## Effect of Buyang Huanwu decoction on hippocampal metabolites in rats after middle cerebral artery occlusion

Middle cerebral artery occlusion in rats models ischaemic stroke by blocking blood supply to part of the forebrain. Buyang Huanwu decoction is a traditional Chinese herbal prescription, dominated by Astragalus root, that is used clinically after stroke. Occluded male Sprague-Dawley rats were given the decoction or left untreated, and their hippocampi were compared by untargeted positive-mode LC-MS seven days after surgery.

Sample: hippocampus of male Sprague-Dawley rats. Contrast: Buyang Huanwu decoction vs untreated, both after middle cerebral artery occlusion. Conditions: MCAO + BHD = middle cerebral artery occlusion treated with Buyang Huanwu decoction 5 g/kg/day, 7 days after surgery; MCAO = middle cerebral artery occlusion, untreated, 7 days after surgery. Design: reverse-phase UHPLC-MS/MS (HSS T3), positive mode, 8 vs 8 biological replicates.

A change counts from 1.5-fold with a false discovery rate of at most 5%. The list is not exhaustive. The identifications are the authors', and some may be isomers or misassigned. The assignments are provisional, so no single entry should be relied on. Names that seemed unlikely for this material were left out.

Of 49 compounds compared, none was higher and 7 lower in “MCAO + BHD” than in “MCAO”.

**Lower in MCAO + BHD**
CAR 16:0: 2.9-fold, 8/8 agree; LPC P-18:1: 2.7-fold, 8/8 agree; Carnitine: 2.5-fold, 8/8 agree; LPC O-18:0: 2.1-fold, 7/8 agree; CAR 2:0: 2.1-fold, 8/8 agree; CAR 12:0: 1.8-fold, 8/8 agree; CAR 4:0: 1.8-fold, 8/8 agree.

The decreases involve either carnitine and its acyl esters (acetyl-, butyryl-, lauroyl- and palmitoylcarnitine) or ether-linked lysophosphatidylcholines. This points to fatty-acid transport into mitochondria and to ether lipids. The decoction contains many plant compounds and was given systemically, so the effect on the hippocampus may be indirect.